## Time course of metabolites in two Sulfitobacter lysogens grown on complex marine medium

Two closely related Sulfitobacter strains from the marine Roseobacter clade carry genetically similar temperate prophages. CB-A spontaneously releases phage particles, whereas CB-D does not. Both were grown in a marine medium containing yeast extract and tryptone, which supply amino acids, nucleosides and other organic nutrients. Cells were filtered and quenched at 0, 4, 8 and 21 h after subculture, and the water-soluble metabolites were measured by reversed-phase LC-MS in negative mode, normalized to optical density.

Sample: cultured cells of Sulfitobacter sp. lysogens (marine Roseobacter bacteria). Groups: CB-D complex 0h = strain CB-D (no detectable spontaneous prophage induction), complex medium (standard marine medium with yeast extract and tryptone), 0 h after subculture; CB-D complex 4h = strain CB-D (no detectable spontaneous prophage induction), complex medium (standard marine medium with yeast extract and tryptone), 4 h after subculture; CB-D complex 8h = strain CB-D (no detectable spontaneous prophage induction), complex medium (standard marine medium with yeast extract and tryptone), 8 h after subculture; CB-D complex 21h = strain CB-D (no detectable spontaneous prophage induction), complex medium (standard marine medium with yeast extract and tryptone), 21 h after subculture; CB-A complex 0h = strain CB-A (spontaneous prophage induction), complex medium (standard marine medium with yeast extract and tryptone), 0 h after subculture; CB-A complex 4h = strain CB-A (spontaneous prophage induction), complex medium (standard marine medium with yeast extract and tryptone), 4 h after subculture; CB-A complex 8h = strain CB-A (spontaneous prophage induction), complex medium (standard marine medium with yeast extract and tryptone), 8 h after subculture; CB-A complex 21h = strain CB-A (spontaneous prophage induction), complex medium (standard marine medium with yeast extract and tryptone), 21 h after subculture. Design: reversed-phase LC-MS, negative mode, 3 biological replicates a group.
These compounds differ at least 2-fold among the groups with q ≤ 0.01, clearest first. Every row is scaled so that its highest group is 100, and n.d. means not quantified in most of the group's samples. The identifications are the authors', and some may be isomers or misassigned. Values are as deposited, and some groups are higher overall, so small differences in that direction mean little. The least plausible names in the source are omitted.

metabolite,CB-D complex 0h,CB-D complex 4h,CB-D complex 8h,CB-D complex 21h,CB-A complex 0h,CB-A complex 4h,CB-A complex 8h,CB-A complex 21h
Leucine,87,100,43,<1,93,83,40,<1
Methionine,93,100,18,<1,98,83,22,<1
FMN,<1,<1,<1,100,<1,<1,<1,59
Inosine,87,67,7,<1,100,56,11,<1
NADP+,2,13,7,100,2,11,9,94
Ornithine,94,100,57,<1,89,89,46,2
dTDP,1,16,8,70,<1,8,6,100
Asparagine,100,9,2,1,88,8,2,1
Cytidine,85,98,81,2,82,100,63,2
CDP,2,12,8,63,2,12,8,100
Glutamine,83,84,13,2,67,100,59,3
Aspartic acid,61,100,10,6,73,92,21,7
UDP,8,30,17,82,3,21,14,100
Uridine,4,6,2,46,3,9,5,100
Glutamic acid,46,100,25,7,53,92,45,9
dCMP,4,3,7,36,7,3,6,100
Methylsuccinic acid,12,38,26,60,12,29,28,100
Lysine,14,15,14,69,14,15,11,100
cAMP,4,6,11,42,4,6,11,100
Malic acid,24,92,16,7,34,100,48,10
Carbamoylaspartic acid,5,9,3,66,8,7,18,100
Homocysteine,6,6,57,15,4,21,100,28
AMP,32,38,27,100,37,35,23,99
dTMP,25,48,11,73,19,35,13,100
2-Hydroxyglutaric acid,100,23,17,27,93,19,22,36
UMP,36,42,32,93,44,41,26,100
Trehalose,72,77,43,100,73,73,25,89
Adenine,100,12,9,19,67,13,8,14
CMP,42,51,36,100,52,49,30,98
"Sedoheptulose 1,7-bisphosphate",11,76,14,11,18,100,42,14
2-Oxoglutaric acid,48,72,28,20,51,75,100,27
"2,3-Dihydroxybenzoic acid",52,58,37,71,50,51,26,100
IMP,92,23,32,80,52,21,18,100

In both strains, amino acids such as leucine, methionine, ornithine, asparagine and glutamine, along with inosine and adenine, are high early and fall steeply by 21 h. Nucleotides and cofactors, among them FMN, NADP+, dTDP, CDP, UDP and cAMP, peak at 21 h instead. This pattern fits a batch culture consuming the nutrients of the complex medium and entering late growth. Because cells were filtered from the medium, some signal from medium-derived compounds at early time points cannot be excluded.